== PE O-34:2 ==

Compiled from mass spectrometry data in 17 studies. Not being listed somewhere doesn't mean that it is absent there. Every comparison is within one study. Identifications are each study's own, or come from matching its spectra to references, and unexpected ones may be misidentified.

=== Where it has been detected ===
blood serum (Homo sapiens) | 3 studies
young adult (Caenorhabditis elegans) | 1 study
neuroblastoma PDX-derived organoid cells (Homo sapiens) | 1 study
blood plasma (Homo sapiens) | 1 study
esophageal squamous cell carcinoma cells (Homo sapiens) | 1 study
C2C12 cells (Mus musculus) | 1 study
heart (Mus musculus) | 1 study
inner ear (Mus musculus) | 1 study
brown adipose tissue (Mus musculus) | 1 study
trigeminal nerve (Mus musculus) | 1 study
cerebral cortex (Mus musculus) | 1 study
alveolar macrophages (Mus musculus) | 1 study
liver (Mus musculus) | 1 study
ovary (Mytilus edulis) | 1 study
testis (Mytilus edulis) | 1 study

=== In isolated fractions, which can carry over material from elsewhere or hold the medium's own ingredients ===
BV-2 cells, culture medium (Mus musculus) | 1 study

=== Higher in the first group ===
brown adipocyte-like differentiation (96 h) vs undifferentiated, wild type [mouse C2C12 cells]: 1.7× (n=3)

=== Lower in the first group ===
Scd1 knockout vs wild type, both differentiated for 96 h [mouse C2C12 cells]: 1.8× (n=3)
Scd1 knockout vs wild type, both differentiated with 10 µM oleic acid [mouse C2C12 cells]: 1.8× (n=3)